== Metabolites in human fingertip sweat around coffee consumption ==

Sweat was collected by holding a small pre-wetted filter paper between thumb and index finger for one minute. Samples were taken from volunteers who had avoided caffeinated food and drinks, once just before and at several points up to two hours after they drank a standardised coffee equivalent to a double espresso. The extracts were analysed by reversed-phase liquid chromatography with tandem mass spectrometry. Caffeine is broken down in the liver mainly to paraxanthine, with smaller amounts going to theobromine and theophylline.

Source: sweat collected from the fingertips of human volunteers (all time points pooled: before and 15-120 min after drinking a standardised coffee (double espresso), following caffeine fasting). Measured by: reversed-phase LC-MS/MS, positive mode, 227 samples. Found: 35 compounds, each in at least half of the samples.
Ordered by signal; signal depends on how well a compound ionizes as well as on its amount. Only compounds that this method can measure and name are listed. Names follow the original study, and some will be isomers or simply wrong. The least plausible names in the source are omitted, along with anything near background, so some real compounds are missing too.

1. Pyroglutamic acid
2. Leucine [found in 219 of 227]
3. Isoleucine [found in 222 of 227]
4. Phenylalanine
5. Betaine
6. Tyrosine
7. Caffeine
8. Serine
9. Proline
10. Threonine
11. Aspartic acid
12. Tryptophan
13. Ornithine
14. Glutamic acid
15. Histidine
16. Methionine
17. Lysine
18. Paraxanthine
19. Theobromine
20. Arginine
21. Asparagine
22. Hypoxanthine [found in 223 of 227]
23. Citrulline
24. Creatine
25. Creatinine
26. Glutamine
27. Carnitine
28. Trigonelline
29. Theophylline
30. Adenine
31. Taurine
32. Chlorogenic acid [found in 179 of 227]
33. 1-Methylxanthine [found in 204 of 227]
34. 7-Methylxanthine [found in 172 of 227]
35. 3-Methylxanthine [found in 174 of 227]

Free amino acids and pyroglutamic acid lead the list, which suits a skin-surface sample: these are main parts of the skin's natural moisturizing factor as well as of sweat. Caffeine and its dimethylxanthine products are readily measured, along with the coffee constituents trigonelline and chlorogenic acid. Because samples from before and after the coffee are combined, the coffee-derived compounds reflect an average over the time course and not a resting level. The samples are repeated time points, measured in technical duplicate, from a small number of volunteers.